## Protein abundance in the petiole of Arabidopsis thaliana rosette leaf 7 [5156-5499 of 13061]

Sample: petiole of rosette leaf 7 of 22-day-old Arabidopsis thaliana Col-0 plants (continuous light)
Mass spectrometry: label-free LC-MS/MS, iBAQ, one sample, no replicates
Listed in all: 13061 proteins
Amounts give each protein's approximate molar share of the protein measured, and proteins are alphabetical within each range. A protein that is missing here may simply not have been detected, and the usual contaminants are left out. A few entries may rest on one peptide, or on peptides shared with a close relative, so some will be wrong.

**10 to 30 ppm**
{"gene": "2ODDC23.1", "description": "Homoarginine-6-hydroxylase 2-ODD-C23.1"}
{"gene": "AIH", "description": "Agmatine deiminase"}
{"gene": "AP3BA", "description": "AP3-complex subunit beta-A"}
{"gene": "At1g06740", "description": "(thale cress) hypothetical protein"}
{"gene": "At1g12380", "description": "DUF7963 domain-containing protein"}
{"gene": "At1g16700", "description": "NADH dehydrogenase [ubiquinone] iron-sulfur protein 8-B, mitochondrial"}
{"gene": "At1g19690", "description": "At1g19690"}
{"gene": "At1g20760", "description": "Uncharacterized protein At1g20760"}
{"gene": "At1g22850", "description": "(thale cress) hypothetical protein"}
{"gene": "At1g28150", "description": "UPF0426 protein At1g28150, chloroplastic"}
{"gene": "At1g29030", "description": "Apoptosis inhibitory protein 5 (API5)"}
{"gene": "At1g48090", "description": "Calcium-dependent lipid-binding family protein"}
{"gene": "At1g53120", "description": "RNA-binding S4 domain-containing protein"}
{"gene": "At1g56145", "description": "non-specific serine/threonine protein kinase"}
{"gene": "At1g66100", "description": "Probable thionin-2.4"}
{"gene": "At1g71750", "description": "Hypoxanthine phosphoribosyltransferase"}
{"gene": "At2g23200", "description": "Probable receptor-like protein kinase At2g23200"}
{"gene": "At2g25355", "description": "Ribosomal RNA-processing protein 40"}
{"gene": "At2g37160", "description": "Uncharacterized protein At2g37160"}
{"gene": "At2g39670", "description": "Radical SAM superfamily protein"}
{"gene": "At3g05760", "description": "AT3g05760/F10A16_5"}
{"gene": "At3g16560", "description": "Probable protein phosphatase 2C 40"}
{"gene": "At3g18390", "description": "EMB1865"}
{"gene": "At3g18760", "description": "Translation elongation factor EF1B/ribosomal protein S6 family protein"}
{"gene": "At3g22210", "description": "At3g22210"}
{"gene": "At3g26085", "description": "CAAX amino terminal protease family protein"}
{"gene": "At3g52640/At3g52650", "description": "Nicastrin"}
{"gene": "AT3G52660", "description": ""}
{"gene": "AT3G56750", "description": ""}
{"gene": "At4g03120", "description": "U1 small nuclear ribonucleoprotein C"}
{"gene": "At4g08280", "description": "Glutaredoxin-like protein"}
{"gene": "At4g10360", "description": "AT4G10360 protein"}
{"gene": "AT4G14000", "description": ""}
{"gene": "At4g16765", "description": "2-oxoglutarate (2OG) and Fe(II)-dependent oxygenase superfamily protein"}
{"gene": "At4g19150", "description": "Ankyrin repeat family protein"}
{"gene": "At4g26650", "description": "HnRNP-like protein"}
{"gene": "At4g27270", "description": "Probable NAD(P)H dehydrogenase (quinone) FQR1-like 1"}
{"gene": "At4g33400", "description": "Dem-like protein"}
{"gene": "At5g15870", "description": "glucan endo-1,3-beta-D-glucosidase"}
{"gene": "AT5G22340", "description": ""}
{"gene": "AT5G39600", "description": ""}
{"gene": "At5g52580", "description": "TBC1 domain family member 15"}
{"gene": "At5g53045", "description": "At5g53043"}
{"gene": "At5g55960", "description": "Transmembrane protein 245"}
{"gene": "At5g56900", "description": "Zinc finger CCCH domain-containing protein 64"}
{"gene": "At5g61660", "description": "AT5G61660 protein"}
{"gene": "BGLU10", "description": "Beta-glucosidase 10"}
{"gene": "BGLU25", "description": "Probable inactive beta-glucosidase 25"}
{"gene": "CASP", "description": "Protein CASP"}
{"gene": "CERK1", "description": "Chitin elicitor receptor kinase 1"}
{"gene": "CK1", "description": "Probable choline kinase 1"}
{"gene": "CLC-B", "description": "Chloride channel protein CLC-b"}
{"gene": "COQ5", "description": "2-methoxy-6-polyprenyl-1,4-benzoquinol methylase, mitochondrial"}
{"gene": "CPSF160", "description": "Cleavage and polyadenylation specificity factor subunit 1"}
{"gene": "CRP1", "description": "Pentatricopeptide repeat-containing protein At5g42310, chloroplastic"}
{"gene": "CSN6B", "description": "COP9 signalosome complex subunit 6b"}
{"gene": "DELTA-ADR", "description": "AP-3 complex subunit delta"}
{"gene": "DHDPS1", "description": "4-hydroxy-tetrahydrodipicolinate synthase 1, chloroplastic"}
{"gene": "DHS", "description": "Deoxyhypusine synthase"}
{"gene": "ECA3", "description": "Calcium-transporting ATPase 3, endoplasmic reticulum-type"}
{"gene": "ELM1", "description": "Mitochondrial fission protein ELM1"}
{"gene": "FIP37", "description": "FKBP12-interacting protein of 37 kDa"}
{"gene": "GGT3", "description": "Glutathione hydrolase 3"}
{"gene": "HCC1", "description": "Protein SCO1 homolog 1, mitochondrial"}
{"gene": "ICP55", "description": "Intermediate cleaving peptidase 55, mitochondrial"}
{"gene": "INVB", "description": "Probable alkaline/neutral invertase B"}
{"gene": "ITPK4", "description": "Inositol 1,3,4-trisphosphate 5/6-kinase 4"}
{"gene": "LCAT1", "description": "Lecithin-cholesterol acyltransferase-like 1"}
{"gene": "LON2", "description": "Lon protease homolog 2, peroxisomal"}
{"gene": "LPEAT1", "description": "Lysophospholipid acyltransferase LPEAT1"}
{"gene": "MED4", "description": "Mediator of RNA polymerase II transcription subunit 4"}
{"gene": "MPK2", "description": "Mitogen-activated protein kinase 2"}
{"gene": "MTP12", "description": "Metal tolerance protein 12"}
{"gene": "NIFU5", "description": "NifU-like protein 5, mitochondrial"}
{"gene": "OBE4", "description": "Protein OBERON 4"}
{"gene": "PAE8", "description": "Pectin acetylesterase 8"}
{"gene": "PIN3", "description": "Auxin efflux carrier component 3"}
{"gene": "PME31", "description": "Pectinesterase 31"}
{"gene": "POLA2", "description": ""}
{"gene": "PP2A5", "description": "Serine/threonine-protein phosphatase PP2A-5 catalytic subunit"}
{"gene": "PTST", "description": "Protein PTST homolog 3, chloroplastic"}
{"gene": "RAF20", "description": "RAF-like serine/threonine-protein kinase 20"}
{"gene": "RDM16", "description": "Protein RDM16"}
{"gene": "REIL2", "description": "Cytoplasmic 60S subunit biogenesis factor REI1 homolog 2"}
{"gene": "RH35", "description": "DEAD-box ATP-dependent RNA helicase 35"}
{"gene": "RPN2B", "description": "26S proteasome non-ATPase regulatory subunit 1 homolog B"}
{"gene": "RPP1C", "description": "Large ribosomal subunit protein P1y"}
{"gene": "RRP45B", "description": "Exosome complex component RRP45B"}
{"gene": "SGR6", "description": "Protein SHOOT GRAVITROPISM 6"}
{"gene": "SSL1", "description": "Protein STRICTOSIDINE SYNTHASE-LIKE 1"}
{"gene": "STA1", "description": "Protein STABILIZED1"}
{"gene": "STL1", "description": "Probable glycosyltransferase STELLO1"}
{"gene": "SUC1", "description": "Sucrose transport protein SUC1"}
{"gene": "SYP61", "description": "Syntaxin-61"}
{"gene": "TCX5", "description": "Protein tesmin/TSO1-like CXC 5"}
{"gene": "TIF4A-3", "description": "Eukaryotic initiation factor 4A-3"}
{"gene": "TMN6", "description": "Transmembrane 9 superfamily member 6"}
{"gene": "TPR2", "description": ""}
{"gene": "UBC5", "description": "Ubiquitin-conjugating enzyme E2 5"}
{"gene": "UPL3", "description": "E3 ubiquitin-protein ligase UPL3"}
{"gene": "VIL1", "description": "VIN3-like protein 1"}
{"gene": "VPS45", "description": "Vacuolar protein sorting-associated protein 45 homolog"}
{"gene": "WAV2", "description": "Alpha/beta hydrolase domain-containing protein WAV2"}
{"gene": "WCRKC2", "description": "Thioredoxin-like 3-2, chloroplastic"}
{"gene": "WDR26", "description": "WD repeat-containing protein 26 homolog"}
{"gene": "XPT", "description": "Xylulose 5-phosphate/phosphate translocator, chloroplastic"}
{"gene": "XRN3", "description": "5'-3' exoribonuclease 3"}

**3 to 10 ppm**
{"symbol": "2ODDC23.2", "name": "Homoarginine-6-hydroxylase 2-ODD-C23.2"}
{"symbol": "ACL5", "name": "Thermospermine synthase ACAULIS5"}
{"symbol": "ACP2", "name": "Acyl carrier protein 2, chloroplastic"}
{"symbol": "ACX2", "name": "Acyl-coenzyme A oxidase 2, peroxisomal"}
{"symbol": "ADT3", "name": "Arogenate dehydratase 3, chloroplastic"}
{"symbol": "AERO2", "name": "Endoplasmic reticulum oxidoreductin-2"}
{"symbol": "AFPH2", "name": "AFP homolog 2"}
{"symbol": "AHB1", "name": "Anaerobic nitrite reductase AHB1"}
{"symbol": "AHL14", "name": "AT-hook motif nuclear-localized protein 14"}
{"symbol": "AL7", "name": "PHD finger protein ALFIN-LIKE 7"}
{"symbol": "APUM2", "name": "Pumilio homolog 2"}
{"symbol": "ARP3", "name": "Actin-related protein 3"}
{"symbol": "ASN3", "name": "Asparagine synthetase [glutamine-hydrolyzing] 3"}
{"symbol": "At1g04990", "name": "Zinc finger CCCH domain-containing protein 3"}
{"symbol": "At1g06200", "name": "Peptidase S24/S26A/S26B/S26C family protein"}
{"symbol": "At1g07830", "name": "Large ribosomal subunit protein uL29m"}
{"symbol": "At1g14910", "name": "Putative clathrin assembly protein At1g14910"}
{"symbol": "At1g16000", "name": "GAG1At protein"}
{"symbol": "At1g17350", "name": "Probable complex I intermediate-associated protein 30"}
{"symbol": "At1g20370", "name": "F14O10.3 protein"}
{"symbol": "At1g21480", "name": "Exostosin family protein"}
{"symbol": "At1g27752", "name": "Ubiquitin system component Cue protein"}
{"symbol": "At1g30300", "name": "(thale cress) hypothetical protein"}
{"symbol": "At1g36280", "name": "Adenylosuccinate lyase"}
{"symbol": "At1g53400", "name": "AT1G53400 protein"}
{"symbol": "At1g53440", "name": "Probable LRR receptor-like serine/threonine-protein kinase At1g53440"}
{"symbol": "At1g53645", "name": "Uncharacterized protein At1g53645"}
{"symbol": "At1g54020", "name": "GDSL esterase/lipase At1g54020"}
{"symbol": "At1g62600", "name": "Flavin-containing monooxygenase FMO GS-OX-like 4"}
{"symbol": "At1g62950", "name": "non-specific serine/threonine protein kinase"}
{"symbol": "At1g73620", "name": "Pathogenesis-related thaumatin superfamily protein"}
{"symbol": "At1g76460", "name": "AT1G76460 protein"}
{"symbol": "At1g77840", "name": "Probable eukaryotic translation initiation factor 5-2"}
{"symbol": "At2g01870", "name": "At2g01870"}
{"symbol": "At2g04650", "name": "Uncharacterized protein"}
{"symbol": "At2g05310", "name": "Transmembrane protein"}
{"symbol": "At2g18630", "name": "UPF0496 protein At2g18630"}
{"symbol": "At2g20060", "name": "Large ribosomal subunit protein uL4m"}
{"symbol": "At2g26680", "name": "Expressed protein"}
{"symbol": "At2g26780", "name": "ARM repeat superfamily protein"}
{"symbol": "At2g31410", "name": "Coiled-coil domain-containing protein 86"}
{"symbol": "At2g31740", "name": "S-adenosyl-L-methionine-dependent methyltransferases superfamily protein"}
{"symbol": "At2g36355", "name": "RAB6-interacting golgin (DUF662)"}
{"symbol": "At2g37680", "name": "Glucose-induced degradation-like protein"}
{"symbol": "At2g38580", "name": "Mitochondrial ATP synthase D chain-related protein"}
{"symbol": "At2g39270", "name": "Probable adenylate kinase 6, chloroplastic"}
{"symbol": "AT2G45730", "name": ""}
{"symbol": "At2g46780", "name": "RRM domain-containing protein"}
{"symbol": "At2g46900", "name": "AT2G46900 protein"}
{"symbol": "At2g47250", "name": "Probable pre-mRNA-splicing factor ATP-dependent RNA helicase DEAH3"}
{"symbol": "At2g48020", "name": "Sugar transporter ERD6-like 7"}
{"symbol": "At3g04760", "name": "Pentatricopeptide repeat-containing protein At3g04760, chloroplastic"}
{"symbol": "At3g04930", "name": "Probable transcription factor At3g04930"}
{"symbol": "At3g07440", "name": "Uncharacterized protein"}
{"symbol": "At3g07660", "name": "Flocculation protein (DUF1296)"}
{"symbol": "At3g08930", "name": "LIMR family protein At3g08930"}
{"symbol": "At3g11230", "name": "Protein yippee-like At3g11230"}
{"symbol": "At3g12760", "name": "Defective in cullin neddylation protein"}
{"symbol": "At3g16220", "name": "Uncharacterized protein At3g16220"}
{"symbol": "At3g18270", "name": "Dipeptide epimerase"}
{"symbol": "At3g21360", "name": "Clavaminate synthase-like protein At3g21360"}
{"symbol": "At3g22980", "name": "Elongation factor-like 1"}
{"symbol": "At3g23310", "name": "non-specific serine/threonine protein kinase"}
{"symbol": "At3g24190", "name": "AT3g24190/MUJ8_17"}
{"symbol": "At3g28700", "name": "Protein arginine methyltransferase NDUFAF7"}
{"symbol": "At3g45310", "name": "Thiol protease aleurain-like"}
{"symbol": "At3g49601", "name": "Pre-mRNA-splicing factor"}
{"symbol": "At3g50280", "name": "Uncharacterized acetyltransferase At3g50280"}
{"symbol": "At3g51250", "name": "Senescence/dehydration-associated protein At3g51250"}
{"symbol": "AT3G54200", "name": ""}
{"symbol": "At3g59630", "name": "2-(3-amino-3-carboxypropyl)histidine synthase subunit 2"}
{"symbol": "At3g60510", "name": "3-hydroxyisobutyryl-CoA hydrolase-like protein 1, mitochondrial"}
{"symbol": "At4g01410", "name": "At4g01410"}
{"symbol": "At4g04320", "name": "Malonyl-CoA decarboxylase family protein"}
{"symbol": "At4g04750", "name": "Sugar transporter ERD6-like 14"}
{"symbol": "At4g08310", "name": "AT4G08310 protein"}
{"symbol": "At4g11060", "name": "Single-stranded DNA-binding protein, mitochondrial"}
{"symbol": "At4g12300", "name": "Cytochrome P450"}
{"symbol": "At4g13550", "name": "Uncharacterized protein At4g13550"}
{"symbol": "AT4G15960", "name": ""}
{"symbol": "AT4G16330", "name": ""}
{"symbol": "AT4G21445", "name": ""}
{"symbol": "At4g24290", "name": "MACPF domain-containing protein At4g24290"}
{"symbol": "At4g25660", "name": "At4g25660"}
{"symbol": "At4g26130", "name": "AT4g26130/F20B18_240"}
{"symbol": "At4g26370", "name": "Antitermination NusB domain-containing protein"}
{"symbol": "At4g27120", "name": "DDRGK domain-containing protein 1"}
{"symbol": "At4g28025", "name": "Uncharacterized protein At4g28025"}
{"symbol": "At4g32610", "name": "Copper ion binding protein"}
{"symbol": "At4g32960", "name": "BRISC and BRCA1-A complex member 1"}
{"symbol": "At4g33110", "name": "S-adenosyl-L-methionine-dependent methyltransferases superfamily protein"}
{"symbol": "At4g36960", "name": "RRM domain-containing protein"}
{"symbol": "AT5G05480", "name": ""}
{"symbol": "At5g07360", "name": "Amidase family protein"}
{"symbol": "AT5G10700", "name": ""}
{"symbol": "At5g13360", "name": "Auxin-responsive GH3 family protein"}
{"symbol": "At5g15640", "name": "Mitochondrial substrate carrier family protein"}
{"symbol": "At5g15980", "name": "Small ribosomal subunit protein mS81 (rPPR8)"}
{"symbol": "At5g16060", "name": "COX assembly mitochondrial protein"}
{"symbol": "At5g19130", "name": "GPI transamidase component family protein / Gaa1-like family protein"}
{"symbol": "At5g19150", "name": "ATP-dependent (S)-NAD(P)H-hydrate dehydratase"}
{"symbol": "AT5G23200", "name": ""}
{"symbol": "At5g24940", "name": "Probable protein phosphatase 2C 71"}
{"symbol": "AT5G37480", "name": ""}
{"symbol": "At5g41870", "name": "At5g41870"}
{"symbol": "At5g46850", "name": "Phosphatidylinositol-glycan biosynthesis class X-like protein"}
{"symbol": "At5g49930", "name": "Uncharacterized protein At5g49930"}
{"symbol": "At5g52410", "name": "Oxidoreductase/transition metal ion-binding protein"}
{"symbol": "At5g56140", "name": "KH domain-containing protein At5g56140"}
{"symbol": "At5g56730", "name": "Zinc protease PQQL-like"}
{"symbol": "At5g58770", "name": "Dehydrodolichyl diphosphate synthase 2"}
{"symbol": "At5g63670", "name": "Transcription elongation factor SPT4 homolog 2"}
{"symbol": "At5g64160", "name": "(thale cress) hypothetical protein"}
{"symbol": "ATG18A", "name": "Autophagy-related protein 18a"}
{"symbol": "ATTI1", "name": "Defensin-like protein 195"}
{"symbol": "BAG3", "name": "BAG family molecular chaperone regulator 3"}
{"symbol": "BCA6", "name": "Beta carbonic anhydrase 6, mitochondrial"}
{"symbol": "BRI1", "name": "Protein BRASSINOSTEROID INSENSITIVE 1"}
{"symbol": "BRR2C", "name": "DExH-box ATP-dependent RNA helicase DExH14"}
{"symbol": "BZIP30", "name": "bZIP transcription factor 30"}
{"symbol": "CBSDUFCH2", "name": "DUF21 domain-containing protein At1g55930, chloroplastic"}
{"symbol": "CCR4-3", "name": "Carbon catabolite repressor protein 4 homolog 3"}
{"symbol": "CML50", "name": "Probable calcium-binding protein CML50"}
{"symbol": "COX11", "name": "Cytochrome c oxidase assembly protein COX11, mitochondrial"}
{"symbol": "CPK12", "name": "Calcium-dependent protein kinase 12"}
{"symbol": "CRK7", "name": "Cysteine-rich receptor-like protein kinase 7"}
{"symbol": "CSLG3", "name": "Cellulose synthase-like protein G3"}
{"symbol": "CUTA", "name": "Protein CutA, chloroplastic"}
{"symbol": "CYP71B15", "name": "Bifunctional dihydrocamalexate synthase/camalexin synthase"}
{"symbol": "CYP76C1", "name": "Cytochrome P450 76C1"}
{"symbol": "CYP81K1", "name": ""}
{"symbol": "DCP2", "name": "mRNA-decapping enzyme subunit 2"}
{"symbol": "DDB1B", "name": "DNA damage-binding protein 1b"}
{"symbol": "DER2.2", "name": "Derlin-2.2"}
{"symbol": "DHFS", "name": "Dihydrofolate synthetase"}
{"symbol": "dVPE", "name": "Vacuolar-processing enzyme delta-isozyme"}
{"symbol": "EIF4B1", "name": "Eukaryotic translation initiation factor 4B1"}
{"symbol": "EMB506", "name": "Ankyrin repeat domain-containing protein EMB506, chloroplastic"}
{"symbol": "ENODL1", "name": "Early nodulin-like protein 1"}
{"symbol": "EP3", "name": "Endochitinase EP3"}
{"symbol": "ESP1", "name": ""}
{"symbol": "EYA", "name": "Protein phosphatase EYA"}
{"symbol": "GASA4", "name": "Gibberellin-regulated protein 4"}
{"symbol": "GOS11", "name": "Golgi SNAP receptor complex member 1-1"}
{"symbol": "GSTT3", "name": "Glutathione S-transferase T3"}
{"symbol": "HDA19", "name": "Histone deacetylase 19"}
{"symbol": "HDA6", "name": "Histone deacetylase 6"}
{"symbol": "HINT4", "name": "Bifunctional adenosine 5'-phosphosulfate phosphorylase/adenylylsulfatase HINT4"}
{"symbol": "HSL1", "name": "Receptor-like protein kinase HSL1"}
{"symbol": "HSR4", "name": "Protein HYPER-SENSITIVITY-RELATED 4"}
{"symbol": "HY2", "name": "Phytochromobilin:ferredoxin oxidoreductase, chloroplastic"}
{"symbol": "IDN2", "name": "Protein INVOLVED IN DE NOVO 2"}
{"symbol": "INT1", "name": "Inositol transporter 1"}
{"symbol": "IPK", "name": "Isopentenyl phosphate kinase"}
{"symbol": "IPS2", "name": "Inositol-3-phosphate synthase isozyme 2"}
{"symbol": "JAR1", "name": "Jasmonoyl--L-amino acid synthetase JAR1"}
{"symbol": "KAS", "name": "3-oxoacyl-[acyl-carrier-protein] synthase, mitochondrial"}
{"symbol": "KIC", "name": "Calcium-binding protein KIC"}
{"symbol": "KMS1", "name": "Vacuole membrane protein KMS1"}
{"symbol": "LCB2a", "name": "Long chain base biosynthesis protein 2a"}
{"symbol": "LIS", "name": "U4/U6 small nuclear ribonucleoprotein PRP4-like protein"}
{"symbol": "LSG1-2", "name": "GTPase LSG1-2"}
{"symbol": "MEE23", "name": "Monolignol oxidoreductase AtBBE-like 15"}
{"symbol": "MEE40", "name": "Pentatricopeptide repeat-containing protein At3g53700, chloroplastic"}
{"symbol": "MORF1", "name": "Multiple organellar RNA editing factor 1, mitochondrial"}
{"symbol": "MOS14", "name": "Transportin MOS14"}
{"symbol": "MPK7", "name": "Mitogen-activated protein kinase 7"}
{"symbol": "NAKR1", "name": "Protein SODIUM POTASSIUM ROOT DEFECTIVE 1"}
{"symbol": "NDB2", "name": "External alternative NAD(P)H-ubiquinone oxidoreductase B2, mitochondrial"}
{"symbol": "NFD5", "name": "Small ribosomal subunit protein mS77 (rPPR2)"}
{"symbol": "NOA1", "name": "NO-associated protein 1, chloroplastic/mitochondrial"}
{"symbol": "NOB1", "name": "RNA-binding NOB1-like protein"}
{"symbol": "NOP2A", "name": "25S rRNA (cytosine-C(5))-methyltransferase NOP2A"}
{"symbol": "NUDT15", "name": "Nudix hydrolase 15, mitochondrial"}
{"symbol": "NUDT16", "name": "Nudix hydrolase 16, mitochondrial"}
{"symbol": "NUDT24", "name": "Nudix hydrolase 24, chloroplastic"}
{"symbol": "NUP54", "name": "Nuclear pore complex protein NUP54"}
{"symbol": "OMA1", "name": "Mitochondrial metalloendopeptidase OMA1"}
{"symbol": "OSCA1.2", "name": "Hyperosmolality-gated Ca2+ permeable channel 1.2"}
{"symbol": "PAD2", "name": "Proteasome subunit alpha type-7-B"}
{"symbol": "PCMP-H66", "name": "Pentatricopeptide repeat-containing protein At2g15690, mitochondrial"}
{"symbol": "PER52", "name": "Peroxidase 52"}
{"symbol": "PI4KA1", "name": "Phosphatidylinositol 4-kinase alpha 1"}
{"symbol": "PKL", "name": "CHD3-type chromatin-remodeling factor PICKLE"}
{"symbol": "PME12", "name": "Probable pectinesterase/pectinesterase inhibitor 12"}
{"symbol": "POSF21", "name": "Probable transcription factor PosF21"}
{"symbol": "PP2C42", "name": "Probable protein phosphatase 2C 42"}
{"symbol": "PRR1", "name": "Pinoresinol reductase 1"}
{"symbol": "PUB13", "name": "U-box domain-containing protein 13"}
{"symbol": "PUX11", "name": "Plant UBX domain-containing protein 11"}
{"symbol": "RER1", "name": "Protein RETICULATA-RELATED 1, chloroplastic"}
{"symbol": "RFC2", "name": "Replication factor C subunit 2"}
{"symbol": "RH26", "name": "DEAD-box ATP-dependent RNA helicase 26"}
{"symbol": "RH47", "name": "DEAD-box ATP-dependent RNA helicase 47, mitochondrial"}
{"symbol": "RLP23", "name": "Receptor like protein 23"}
{"symbol": "RPS17D", "name": "Small ribosomal subunit protein eS17w"}
{"symbol": "RPS7", "name": "Small ribosomal subunit protein uS7m"}
{"symbol": "RRP46", "name": "Exosome complex exonuclease RRP46 homolog"}
{"symbol": "RS2Z32", "name": "Serine/arginine-rich splicing factor RS2Z32"}
{"symbol": "SAC8", "name": "Phosphoinositide phosphatase SAC8"}
{"symbol": "SBT1.2", "name": "Subtilisin-like protease SBT1.2"}
{"symbol": "SCYL2B", "name": "SCY1-like protein 2 B"}
{"symbol": "SD18", "name": "Receptor-like serine/threonine-protein kinase SD1-8"}
{"symbol": "SEH1", "name": "Protein SEH1"}
{"symbol": "SETH3", "name": "Probable arabinose 5-phosphate isomerase"}
{"symbol": "SNX2B", "name": "Sorting nexin 2B"}
{"symbol": "SRFR1", "name": "Suppressor of RPS4-RLD 1"}
{"symbol": "SRK2B", "name": "Serine/threonine-protein kinase SRK2B"}
{"symbol": "SRK2D", "name": "Serine/threonine-protein kinase SRK2D"}
{"symbol": "SSL8", "name": "Protein STRICTOSIDINE SYNTHASE-LIKE 8"}
{"symbol": "SULTR4;1", "name": "Sulfate transporter 4.1, chloroplastic"}
{"symbol": "TBL2", "name": "Protein trichome birefringence-like 2"}
{"symbol": "TBP2", "name": "TATA-box-binding protein 2"}
{"symbol": "TCP7", "name": "Transcription factor TCP7"}
{"symbol": "TDT", "name": "Tonoplast dicarboxylate transporter"}
{"symbol": "TET3", "name": "Tetraspanin-3"}
{"symbol": "TFIIS", "name": "Transcription elongation factor TFIIS"}
{"symbol": "TGH", "name": "G patch domain-containing protein TGH"}
{"symbol": "TKPR2", "name": "Tetraketide alpha-pyrone reductase 2"}
{"symbol": "TMN10", "name": "Transmembrane 9 superfamily member 10"}
{"symbol": "TOR1", "name": "Microtubule-associated protein TORTIFOLIA1"}
{"symbol": "TPR4", "name": "Topless-related protein 4"}
{"symbol": "TPS6", "name": "Alpha,alpha-trehalose-phosphate synthase [UDP-forming] 6"}
{"symbol": "TPS8", "name": "Probable alpha,alpha-trehalose-phosphate synthase [UDP-forming] 8"}
{"symbol": "UBC6", "name": "Ubiquitin-conjugating enzyme E2 6"}
{"symbol": "UGE2", "name": "UDP-glucose 4-epimerase 2"}
{"symbol": "UGT74F2", "name": "UDP-glycosyltransferase 74F2"}
{"symbol": "UGT80B1", "name": "Sterol 3-beta-glucosyltransferase UGT80B1"}
{"symbol": "UGT84A4", "name": "UDP-glycosyltransferase 84A4"}
{"symbol": "URE", "name": "Urease"}
{"symbol": "VIP6", "name": "Protein CTR9 homolog"}
{"symbol": "XCP1", "name": "Cysteine protease XCP1"}
{"symbol": "XDH1", "name": "Xanthine dehydrogenase 1"}
{"symbol": "XI-E", "name": "Myosin-11"}
{"symbol": "XYLT", "name": "Beta-1,2-xylosyltransferase"}
{"symbol": "YSL6", "name": "Probable metal-nicotianamine transporter YSL6"}
{"symbol": "ZIP11", "name": "Zinc transporter 11"}